# TG 18:1_33:1

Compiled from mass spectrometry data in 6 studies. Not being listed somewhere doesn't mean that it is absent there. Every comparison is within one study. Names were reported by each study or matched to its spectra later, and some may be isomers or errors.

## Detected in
- blood plasma (Homo sapiens) | 2 studies
- blood serum (Homo sapiens) | 1 study
- breast cancer cell lines (Homo sapiens) | 1 study
- EO771 cells (Mus musculus) | 1 study
- blubber (Tursiops truncatus) | 1 study

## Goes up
- palmitoleic acid (5 µM, 2 days) vs DMSO — mouse EO771 breast cancer cells — 1.7-fold (n=3)